## Negative-mode metabolite survey of ileum from early-weaned Bama minipigs given saline

Bama minipig piglets were weaned at 18 days of age, a stress that commonly triggers diarrhoea. They then received oral normal saline once daily for 14 days before ileum was collected. These animals are the untreated comparison group in a study of baizhu shaoyao decoction, a four-herb traditional Chinese remedy for weaning diarrhoea. Metabolites were extracted and surveyed by untargeted reversed-phase LC-MS in negative ion mode.

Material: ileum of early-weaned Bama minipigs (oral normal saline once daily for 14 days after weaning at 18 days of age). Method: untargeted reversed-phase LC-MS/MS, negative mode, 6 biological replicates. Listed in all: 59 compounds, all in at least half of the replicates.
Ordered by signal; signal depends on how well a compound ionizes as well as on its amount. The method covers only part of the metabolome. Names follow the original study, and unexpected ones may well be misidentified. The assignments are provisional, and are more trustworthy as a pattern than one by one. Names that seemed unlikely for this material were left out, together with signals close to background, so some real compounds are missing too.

* Glycochenodeoxycholic acid
* SM 18:1;O2/16:0
* Glutamic acid
* LPI 20:4
* Malic acid
* LPC 18:1
* LPI 18:0
* Xanthine
* LPE 20:4
* Citric acid
* LPE 18:1
* LPC 18:0
* Cholic acid
* LPS 18:1
* Taurine
* LPE P-18:0
* Threonic acid
* Guanosine
* LPC 16:1
* 3-Hydroxy-3-methylglutaric acid
* Phenylacetylglycine
* ADP
* PC 14:0_16:0
* LPI 18:1
* Tryptophan
* LPE 18:2
* Isocitric acid
* PC O-16:0/20:4
* LPE P-18:1
* Phenylalanine
* gamma-Glu-Leu
* PE 18:1_20:4
* Phosphoethanolamine
* Xanthosine
* PE 16:0_20:4
* 2-Hydroxybutyric acid
* LPE 22:5
* Isovalerylglycine
* Deoxyinosine
* LPE 22:6
* Ketoleucine
* N-Acetylmethionine
* LPE 16:1
* Azelaic acid
* Pyrophosphate
* Gly-Glu
* AMP
* N-Acetylglutamic acid
* LPC P-16:0
* Ureidopropionic acid
* Serine
* 3-Methyl-2-oxovaleric acid
* S-Adenosylhomocysteine
* 3-Phosphoglyceric acid
* N-Acetylneuraminic acid
* Glyceric acid
* Indolelactic acid
* Orotic acid
* Carnosine

Glycochenodeoxycholic acid, a glycine-conjugated bile acid, leads the list, with cholic acid and taurine also detected; this fits the ileum as the main site of bile acid reabsorption. Lysophospholipids (LPI, LPE, LPC species) and TCA cycle intermediates such as malic, citric and isocitric acid are also prominent. Whether the samples included luminal contents is not stated, so some bile acid and microbial signal may come from digesta.